# Luteolin 7-glucoside

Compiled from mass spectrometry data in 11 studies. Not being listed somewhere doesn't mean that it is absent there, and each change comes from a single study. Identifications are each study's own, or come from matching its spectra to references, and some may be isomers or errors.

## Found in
- leaf (Arrhenatherum elatius): 1 study
- leaf (Bromus erectus): 1 study
- inflorescence (Cannabis sativa): 1 study
- leaf (Chimonobambusa quadrangularis): 1 study
- whole plant (Cremastra appendiculata): 1 study
- flower (Dendrobium officinale): 1 study
- leaf (Festuca rubra): 1 study
- leaf (Galium mollugo): 1 study
- fine root (Galium mollugo): 1 study
- leaf (Geranium pratense): 1 study
- leaf (Hemerocallis citrina): 1 study
- flower (Hemerocallis citrina): 1 study
- leaf (Knautia arvensis): 1 study
- leaf (Lathyrus pratensis): 1 study
- leaf (Lotus corniculatus): 1 study
- seed (Oryza sativa): 1 study
- leaf (Osmanthus fragrans): 1 study
- leaf (Plantago lanceolata): 1 study
- leaf (Ranunculus acris): 1 study
- leaf (Taraxacum officinale): 1 study
- leaf (Trisetum flavescens): 1 study
- leaf (Vicia cracca): 1 study
- flower (Vitex negundo): 1 study
- stem (Vitex negundo): 1 study
- leaf (Vitex negundo): 1 study
- pasture forage (microbial community): 1 study

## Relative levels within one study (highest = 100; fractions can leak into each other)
- Vitex negundo: leaf 100, stem 15, flower 8
- Hemerocallis citrina: flower 100, leaf 93, stem 5, root 1

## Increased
- 14 vs 7 days after flowering, cv. 9311 [developing grains of Oryza sativa indica cv. 9311]: 3.2-fold (n=4)
- 14 vs 7 days after flowering, cv. Nipponbare [developing grains of Oryza sativa japonica cv. Nipponbare]: 4.8-fold (n=3)

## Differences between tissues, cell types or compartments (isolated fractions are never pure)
- flower vs stem [Vitex negundo]: 2-fold lower (n=3)
- flower vs leaf [Vitex negundo]: 13-fold lower (n=3)
- flowers vs roots [freeze-dried tissue of field-grown Hemerocallis citrina cv. Datonghuanghua plants]: 860-fold higher (n=3, technical repeats)
- leaves vs roots [freeze-dried tissue of field-grown Hemerocallis citrina cv. Datonghuanghua plants]: 790-fold higher (n=3, technical repeats)
- leaf vs fine root [Geranium pratense]: 40-fold higher (n=19)
- leaf vs fine root [Lotus corniculatus]: 27-fold higher (n=22)
- stem vs leaf [Vitex negundo]: 6.9-fold lower (n=3)
- stems vs roots [freeze-dried tissue of field-grown Hemerocallis citrina cv. Datonghuanghua plants]: 37-fold higher (n=3, technical repeats)